Liver metabolite levels in mice given tetracycline, with or without formononetin pretreatment

Male ICR mice were given water or the isoflavone formononetin at 50 or 100 mg/kg by gavage for 14 days. During the last three days, every group except the controls received tetracycline at 150 mg/kg by intraperitoneal injection to cause drug-induced liver injury. Tetracycline antibiotics can cause fatty liver and oxidative stress. Formononetin was tested as a possible protective agent, and livers were profiled by untargeted LC-MS.

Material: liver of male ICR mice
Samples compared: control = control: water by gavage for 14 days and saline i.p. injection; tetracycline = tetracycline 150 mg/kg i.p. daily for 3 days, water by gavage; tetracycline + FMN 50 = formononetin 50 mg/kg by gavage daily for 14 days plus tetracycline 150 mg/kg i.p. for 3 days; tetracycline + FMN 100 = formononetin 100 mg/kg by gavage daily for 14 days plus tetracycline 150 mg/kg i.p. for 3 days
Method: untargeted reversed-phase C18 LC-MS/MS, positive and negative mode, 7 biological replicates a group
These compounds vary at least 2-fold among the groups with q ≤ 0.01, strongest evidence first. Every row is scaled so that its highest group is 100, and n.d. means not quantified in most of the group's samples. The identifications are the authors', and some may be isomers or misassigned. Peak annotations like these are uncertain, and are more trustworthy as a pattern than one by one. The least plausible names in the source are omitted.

N1-Methyl-4-pyridone-3-carboxamide  control = 10, tetracycline = 85, tetracycline + FMN 50 = 100, tetracycline + FMN 100 = 72
N1-Methyl-2-pyridone-5-carboxamide  control = 12, tetracycline = 76, tetracycline + FMN 50 = 100, tetracycline + FMN 100 = 58
1-Methylnicotinamide  control = 12, tetracycline = 100, tetracycline + FMN 50 = 60, tetracycline + FMN 100 = 66
LPE 18:1  control = 100, tetracycline = 29, tetracycline + FMN 50 = 31, tetracycline + FMN 100 = 46
Indoxyl sulfate  control = 18, tetracycline = 51, tetracycline + FMN 50 = 100, tetracycline + FMN 100 = 62
Glu-Thr  control = 100, tetracycline = 35, tetracycline + FMN 50 = 29, tetracycline + FMN 100 = 25
Adenosine  control = 100, tetracycline = 21, tetracycline + FMN 50 = 26, tetracycline + FMN 100 = 47
Creatinine  control = 27, tetracycline = 67, tetracycline + FMN 50 = 100, tetracycline + FMN 100 = 63
3-Ureidoisobutyric acid  control = 100, tetracycline = 28, tetracycline + FMN 50 = 38, tetracycline + FMN 100 = 35
LPI 18:1  control = 100, tetracycline = 26, tetracycline + FMN 50 = 45, tetracycline + FMN 100 = 71
PC 16:0_18:0  control = 35, tetracycline = 87, tetracycline + FMN 50 = 76, tetracycline + FMN 100 = 100
Deoxyuridine  control = 23, tetracycline = 85, tetracycline + FMN 50 = 100, tetracycline + FMN 100 = 61
AMP  control = 100, tetracycline = 34, tetracycline + FMN 50 = 61, tetracycline + FMN 100 = 58
SM 18:1;O2/18:0  control = 37, tetracycline = 75, tetracycline + FMN 50 = 100, tetracycline + FMN 100 = 79
4-Guanidinobutanoic acid  control = 26, tetracycline = 70, tetracycline + FMN 50 = 100, tetracycline + FMN 100 = 52
Hippuric acid  control = 29, tetracycline = 64, tetracycline + FMN 50 = 91, tetracycline + FMN 100 = 100
Cytosine  control = 32, tetracycline = 63, tetracycline + FMN 50 = 100, tetracycline + FMN 100 = 60
Pantetheine  control = 100, tetracycline = 26, tetracycline + FMN 50 = 50, tetracycline + FMN 100 = 45
Val-Glu  control = 100, tetracycline = 30, tetracycline + FMN 50 = 27, tetracycline + FMN 100 = 39
N-Acetylneuraminic acid  control = 44, tetracycline = 92, tetracycline + FMN 50 = 98, tetracycline + FMN 100 = 100
SM 18:1;O2/20:0  control = 40, tetracycline = 86, tetracycline + FMN 50 = 100, tetracycline + FMN 100 = 78
PE 18:1_22:6  control = 100, tetracycline = 55, tetracycline + FMN 50 = 47, tetracycline + FMN 100 = 69
PC O-16:0/18:1  control = 43, tetracycline = 70, tetracycline + FMN 50 = 77, tetracycline + FMN 100 = 100
N-Acetylglucosamine 1-phosphate  control = 47, tetracycline = 88, tetracycline + FMN 50 = 100, tetracycline + FMN 100 = 79
N-Acetylglucosamine  control = 35, tetracycline = 87, tetracycline + FMN 50 = 71, tetracycline + FMN 100 = 100
Pro-Leu  control = 31, tetracycline = 57, tetracycline + FMN 50 = 100, tetracycline + FMN 100 = 47
LPC 16:1  control = 100, tetracycline = 44, tetracycline + FMN 50 = 55, tetracycline + FMN 100 = 65
Asparagine  control = 36, tetracycline = 86, tetracycline + FMN 50 = 100, tetracycline + FMN 100 = 78
LPC 18:1  control = 100, tetracycline = 44, tetracycline + FMN 50 = 46, tetracycline + FMN 100 = 61
Hexanoylglycine  control = 100, tetracycline = 47, tetracycline + FMN 50 = 45, tetracycline + FMN 100 = 53
Xanthosine  control = 100, tetracycline = 40, tetracycline + FMN 50 = 50, tetracycline + FMN 100 = 50

N1-methylnicotinamide and its two pyridone oxidation products, which are end products of nicotinamide breakdown, are lowest in control livers and higher in all three tetracycline-treated groups. Several lysophospholipids (LPE 18:1, LPC 18:1, LPC 16:1, LPI 18:1) and adenosine peak in controls. Two sphingomyelins are higher in the treated groups. Both formononetin groups also received tetracycline, so differences from controls mostly reflect the antibiotic.